Metabolites in serum from healthy adults, positive-ion reversed-phase LC-MS

Serum from healthy adult volunteers, recruited as controls for a study of pulmonary tuberculosis with and without type 2 diabetes, was extracted with aqueous methanol. Extracts were profiled by untargeted reversed-phase liquid chromatography and high-resolution tandem mass spectrometry in positive-ion mode. Names were assigned by accurate-mass database matching, supported by fragment spectra.

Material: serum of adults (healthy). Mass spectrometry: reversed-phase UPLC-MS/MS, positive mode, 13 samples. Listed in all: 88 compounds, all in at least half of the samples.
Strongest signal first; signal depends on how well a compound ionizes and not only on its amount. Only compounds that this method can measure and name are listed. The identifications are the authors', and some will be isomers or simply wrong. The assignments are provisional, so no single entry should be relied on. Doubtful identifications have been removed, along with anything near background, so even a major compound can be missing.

• LPC 16:0
• LPC 18:0
• LPC 18:2
• LPC 18:1
• LPC 20:4
• PC 16:0_18:2
• Phenylalanine
• PC 18:2_18:2
• Isoleucine
• LPC 22:6
• Tryptophan
• LPC 14:0
• PC 18:2_20:4
• PC 18:0_20:5
• LPC 20:3
• Carnitine
• Linoleic acid
• LPE 18:2
• LPE 18:0
• Tyrosine
• PC 16:0_20:3
• Uric acid
• Betaine
• FA 20:4
• LPC 18:3
• LPE 22:6
• LPC 20:5
• LPE 18:1
• LPE 16:0
• LPC 15:0
• LPC 20:2
• PC 18:0_18:2
• Arginine
• CAR 10:1
• PC 16:0_18:1
• Stachydrine
• LPC 22:5
• Choline
• Cholesterol
• Proline
• Methionine
• FA 16:1
• CAR 16:0
• SM 34:2;O2
• Hypoxanthine
• CAR 8:0
• Histidine
• Caffeine
• PC P-38:4
• S1P
• SM 32:1;O2
• CAR 14:1
• Pyroglutamic acid
• Glutamine
• CAR 14:2
• CAR 3:0
• Lysine
• Theophylline
• Cortisol
• Creatinine
• EPA
• CAR 12:1
• PC P-16:0/22:5
• PC P-36:3
• PC P-36:4
• PE 16:0_20:4
• PC 16:0_16:1
• Docosapentaenoic acid
• Phenylacetylglutamine
• Glycerophosphocholine
• SM 34:1;O2
• Kynurenine
• CAR 5:0
• PC P-36:5
• CAR 16:1
• Glutamic acid
• CAR 14:0
• Indole-3-acetic acid
• PC 18:0
• gamma-Tocopherol
• CAR 18:3
• Xanthine
• 1-Methyladenosine
• Ornithine
• Trimethylamine N-oxide
• Uridine
• Adenosine
• Inosine

Lysophosphatidylcholines and diacyl phosphatidylcholines lead the list, followed by essential amino acids such as phenylalanine, isoleucine and tryptophan. Free carnitine, a series of acylcarnitines, betaine and several plasmalogen PCs are also present. Dietary compounds such as caffeine, theophylline and stachydrine are included as well. Positive-mode response favours choline-containing lipids, so ranks reflect detectability as well as amount.